# Metabolites annotated in pig caecal contents by HILIC LC-MS in negative mode

Caecal contents were collected from pigs in two feeding trials, one testing a mannan-type dietary fibre and the other testing protein digestibility. The samples were extracted in cold methanol and analysed by untargeted hydrophilic-interaction liquid chromatography with mass spectrometry in negative ion mode. The caecum is a major site of microbial fermentation in the pig hindgut, so its contents hold a mix of diet-, host- and microbe-derived small molecules.

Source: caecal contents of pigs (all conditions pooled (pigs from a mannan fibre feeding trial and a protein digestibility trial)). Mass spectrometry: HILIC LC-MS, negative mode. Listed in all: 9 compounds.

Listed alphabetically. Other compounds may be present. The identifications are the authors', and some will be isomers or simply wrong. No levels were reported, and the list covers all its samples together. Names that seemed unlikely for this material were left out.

  3-Hydroxyvaleric acid
  4-Pyridoxic acid
  Aspartic acid
  Glutamic acid
  Homovanillic acid sulfate
  Hypoxanthine
  Lactic acid
  Serine
  Taurine

The annotated compounds are mostly small polar metabolites, including the amino acids aspartic acid, glutamic acid and serine, the purine base hypoxanthine, lactic acid and taurine. Because no amounts are given, the list records only which compounds were annotated and says nothing about their relative abundance.